Metabolites detected in negative ion mode in nanovesicles from rocket (Eruca sativa) leaves

Nanovesicles were isolated from leaves of rocket (Eruca vesicaria subsp. sativa), freeze-dried and extracted with aqueous methanol. The extract was then surveyed by liquid chromatography with widely targeted tandem mass spectrometry in negative ion mode. Plant-derived nanovesicles are membrane particles recovered from homogenised tissue and are studied as carriers of bioactive small molecules. The vesicles here were characterised for use in bone regeneration research.

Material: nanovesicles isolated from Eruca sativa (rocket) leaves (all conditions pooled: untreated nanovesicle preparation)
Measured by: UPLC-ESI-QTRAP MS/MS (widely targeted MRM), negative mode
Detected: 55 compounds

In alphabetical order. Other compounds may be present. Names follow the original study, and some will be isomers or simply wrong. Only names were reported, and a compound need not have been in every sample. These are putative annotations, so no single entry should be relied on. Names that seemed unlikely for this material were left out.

1-O-Feruloyl-beta-D-glucose (tentative)
12,13-DiHOME
13-HODE (tentative)
13-HOTrE
2-Isopropylmalic acid
4-(beta-D-Glucosyloxy)benzoic acid
4-O-beta-D-Glucosylsinapic acid
9,10,13-TriHOME
9,12,13-TriHOME
9-HODE
9-OxoOTrE
alpha-Linolenic acid (tentative)
Arg-Leu
Asp-Ile
Asp-Val
Aspartic acid
Azelaic acid
Caprylic acid
cis-Aconitic acid
Citric acid
FA 16:3
FAD
Ferulic acid (tentative)
FMN
gamma-Glu-Phe
Glu-Leu
Glu-Met
Glucose (tentative)
Inosine (tentative)
Isoquercitrin
Isorhamnetin 3,4'-diglucoside
Kaempferol 3,7-diglucoside
Kaempferol 3-caffeoyldiglucoside
Kaempferol 3-sophoroside
Lauric acid
Malic acid
Myristic acid
p-Coumaroyl glucose
Palmitoleic acid
Pentadecanoic acid
Phe-Pro
Pseudouridine
Pyroglutamylisoleucine
Quercetin (tentative)
Quercetin 3,7-diglucoside
Sucrose (tentative)
Syringic acid
Thr-Leu
Traumatic acid
Trp-Glu
Tryptophan
UMP (tentative)
Uridine
Vanillic acid
Xanthine

Flavonol glycosides are well represented, especially kaempferol and quercetin glycosides, alongside hydroxycinnamic and hydroxybenzoic acids and their glucose conjugates. There is also a set of oxidised C18 fatty acids derived from linoleic and linolenic acid, such as HODEs, TriHOMEs and 12,13-DiHOME. Vesicles prepared from homogenised leaf can carry along soluble cell contents, so not every compound need be enclosed within the vesicles.